Title: Metabolites detected in human Hep3B hepatocellular carcinoma cells by negative-mode reversed-phase LC-MS

Hep3B liver cancer cells, either engineered to overexpress phosphoglucomutase 3 (PGM3) or kept as controls, were extracted with methanol–water and profiled by untargeted LC-MS. PGM3 converts N-acetylglucosamine-6-phosphate to N-acetylglucosamine-1-phosphate in the hexosamine biosynthesis pathway. That pathway produces UDP-N-acetylglucosamine, the donor for protein O-GlcNAcylation. This page lists the compounds named in negative ion mode across all samples together.

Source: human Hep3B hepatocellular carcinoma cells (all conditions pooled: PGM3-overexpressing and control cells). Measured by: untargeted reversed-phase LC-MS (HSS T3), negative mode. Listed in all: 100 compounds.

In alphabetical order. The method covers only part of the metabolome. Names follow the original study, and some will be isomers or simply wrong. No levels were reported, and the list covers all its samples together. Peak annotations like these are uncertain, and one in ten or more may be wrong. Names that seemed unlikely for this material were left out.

- 2-Hydroxybutyric acid
- 2-Oxoadipic acid
- 2-Phosphoglyceric acid
- 3-Hydroxy-3-methylglutaric acid
- 3-Phosphoglyceric acid
- 4-Hydroxyproline
- 5'-Methylthioadenosine
- Acetoacetic acid
- Adenosine
- ADP
- ADP-ribose
- Alanine
- AMP
- Aspartic acid
- CAR 18:1
- CDP
- Cholesterol sulfate
- Citric acid
- Citrulline
- CMP-N-acetylneuraminic acid
- Coenzyme A
- Creatine
- Cysteine
- Dephospho-CoA
- FA 16:1
- FA 20:2
- FA 24:1
- FAD
- FMN
- Folic acid
- Fumaric acid
- GDP-fucose
- Glu-Glu
- Glu-Met
- Glu-Phe
- Glu-Tyr
- Glu-Val
- Glutamic acid
- Glutamine
- Glutathione
- Glutathione disulfide
- Glyceric acid
- Glycine
- GMP
- Guanosine
- Histidine
- Hypoxanthine
- Ile-Asp
- IMP
- Inosine
- Lactic acid
- LPC 14:0
- LPC 18:0
- LPE 16:1
- LPE 18:0
- LPE 18:1
- LPE 18:2
- Lysine
- Malic acid
- Methionine
- Myristic acid
- N-Acetylalanine
- N-Acetylaspartic acid
- NADP+
- Nicotinic acid
- Ornithine
- PA 18:1_18:1
- Pantetheine 4'-phosphate
- Pantothenic acid
- PC 14:0_18:1
- PC 16:0_18:1
- PC 16:0_18:2
- PC 18:0_18:2
- PE 16:0_18:1
- PE 16:0_18:2
- PE 16:0_20:4
- PE 18:0_18:2
- PE 18:0_22:6
- PE P-18:0_22:6
- PG 18:0_18:1
- Phenylalanine
- Phosphate
- Proline
- PS 18:0_18:1
- Pseudouridine
- Pyridoxine
- Pyrophosphate
- Pyruvic acid
- Serine
- Sulfate
- Taurine
- Threonine
- Tryptophan
- Tyrosine
- UDP-glucose
- UDP-glucuronic acid
- UDP-N-acetylgalactosamine
- UMP
- Uridine
- Xanthine

Several nucleotide sugars appear, including UDP-glucose, UDP-glucuronic acid, GDP-fucose and CMP-N-acetylneuraminic acid. UDP-N-acetylgalactosamine has the same mass as UDP-N-acetylglucosamine, and the two are often not separated by this kind of chromatography, so the name may also cover the hexosamine pathway product. Folic acid and pyridoxine are ingredients of culture media and may partly reflect uptake from the medium.